# Central carbon metabolites in Candida albicans wild type, ATP16 deletion and complemented strains

Candida albicans cells were grown for 12 hours in minimal YNB medium with 2% glucose, then profiled for a targeted panel of glycolytic, TCA-cycle, nucleotide and cofactor metabolites. Three strains were compared: the SC5314 wild type, a homozygous deletion of ATP16, and the deletion with one ATP16 copy restored. ATP16 encodes the δ subunit of the mitochondrial F1Fo-ATP synthase, part of the central stalk that couples proton flow to ATP synthesis. Losing it weakens oxidative phosphorylation, and the fungus leans more on glycolysis.

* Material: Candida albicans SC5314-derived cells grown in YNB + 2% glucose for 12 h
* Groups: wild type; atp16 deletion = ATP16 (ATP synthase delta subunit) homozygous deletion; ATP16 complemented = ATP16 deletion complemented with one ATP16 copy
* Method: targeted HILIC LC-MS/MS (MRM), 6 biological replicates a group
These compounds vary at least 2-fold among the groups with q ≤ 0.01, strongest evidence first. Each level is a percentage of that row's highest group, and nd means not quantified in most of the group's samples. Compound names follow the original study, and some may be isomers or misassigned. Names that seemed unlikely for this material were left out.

Name	wild type	atp16 deletion	ATP16 complemented
Lactic acid	100	20	86
Isocitric acid	100	25	80
cis-Aconitic acid	100	27	75
Succinyl-CoA	30	21	100
Pyruvic acid	42	100	46
GMP	54	100	48
Fructose 1,6-bisphosphate	91	43	100

Fructose 1,6-bisphosphate, the product of phosphofructokinase, is lower in the deletion strain and returns to wild-type levels when ATP16 is restored. Isocitrate, cis-aconitate and lactate follow the same pattern, while pyruvate and GMP are higher in the deletion. Succinyl-CoA is highest in the complemented strain rather than the wild type, so restoring a single ATP16 copy does not reproduce the wild type for every metabolite.